## Heptadecanedioic acid

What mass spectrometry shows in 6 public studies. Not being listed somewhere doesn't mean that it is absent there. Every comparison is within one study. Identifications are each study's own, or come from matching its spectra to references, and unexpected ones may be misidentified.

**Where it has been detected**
blood serum (Mus musculus): 3 studies
fetal serum (Mus musculus): 1 study
feces (Mus musculus): 1 study
cecal content (Rattus norvegicus): 1 study
blood serum (Sus scrofa): 1 study

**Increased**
calorie restriction (fasted overnight) vs ad libitum feeding (not fasted) [blood serum of 87-week-old female C57BL/6J mice]: 2.1-fold (n=8)
4 h time-restricted feeding (fasted overnight) vs ad libitum feeding (not fasted) [blood serum of 87-week-old female C57BL/6J mice]: 1.6-fold (n=7)

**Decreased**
antibiotic treatment vs untreated [feces of female C57BL/6J mice]: 4.2-fold (n=8)